**Enterobacter ludwigii spent culture medium versus sterile brain heart infusion broth: small molecules (negative-ion LC-MS)**

Enterobacter ludwigii, a Gram-negative gut enterobacterium, was grown in brain heart infusion broth. The sub-3 kDa fraction of its cell-free supernatant was compared with the same fraction of uninoculated broth. Differences in spent medium reflect both nutrients taken up by the bacterium and compounds it releases; the study proposes bacterial metabolites such as choline as mediators of protection against experimental colitis.

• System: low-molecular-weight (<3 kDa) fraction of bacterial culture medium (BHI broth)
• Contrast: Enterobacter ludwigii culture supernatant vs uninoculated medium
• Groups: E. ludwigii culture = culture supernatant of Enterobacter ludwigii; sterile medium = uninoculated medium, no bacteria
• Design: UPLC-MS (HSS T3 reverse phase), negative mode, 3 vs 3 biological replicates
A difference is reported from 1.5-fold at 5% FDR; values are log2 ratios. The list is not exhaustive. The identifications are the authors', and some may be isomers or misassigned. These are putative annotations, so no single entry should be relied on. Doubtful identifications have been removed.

Of 28 compounds compared, none was higher and 8 lower in “E. ludwigii culture” than in “sterile medium”.

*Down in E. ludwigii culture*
• Inosine; -10.2
• CMP; -7.7
• Leu-Phe; -4.0
• Guanosine; -2.6
• Leu-Ala; -1.3
• Ser-Met; -1.3
• Gly-Met; -1.0
• Hyp-Lys; -1.0

The differences that pass the test are all losses from the medium, led by inosine and CMP, with guanosine also falling, which fits uptake of nucleosides and nucleotides by the growing bacterium. Several dipeptides also fall, Leu-Phe most steeply, consistent with peptide consumption.